Title: Cer 40:2;O2

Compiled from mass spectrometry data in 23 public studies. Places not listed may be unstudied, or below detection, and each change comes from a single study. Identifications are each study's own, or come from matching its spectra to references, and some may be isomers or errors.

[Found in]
  blood plasma (Homo sapiens) | 6 studies
  blood serum (Homo sapiens) | 3 studies
  heart left ventricle (Homo sapiens) | 1 study
  breast milk (Homo sapiens) | 1 study
  Ramos cells (Homo sapiens) | 1 study
  feces (Homo sapiens) | 1 study
  esophageal squamous cell carcinoma cells (Homo sapiens) | 1 study
  OVCAR-8 cells (Homo sapiens) | 1 study
  786-O cells (Homo sapiens) | 1 study
  striatum (Mus musculus) | 1 study
  blood serum (Mus musculus) | 1 study
  gastrocnemius muscle (Mus musculus) | 1 study
  heart (Mus musculus) | 1 study
  epididymal white adipose tissue (Mus musculus) | 1 study
  visceral white adipose tissue (Mus musculus) | 1 study
  embryonic stem cells (Mus musculus) | 1 study
  brown adipose tissue (Mus musculus) | 1 study
  liver (Mus musculus) | 1 study

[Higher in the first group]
  oligomycin (1 µM overnight) vs untreated, wild type, in human Ramos Burkitt lymphoma cells: 2.1x (n=4)
  oligomycin (1 µM overnight) vs untreated, BCR knockout, in human Ramos Burkitt lymphoma cells: 2.5x (n=4)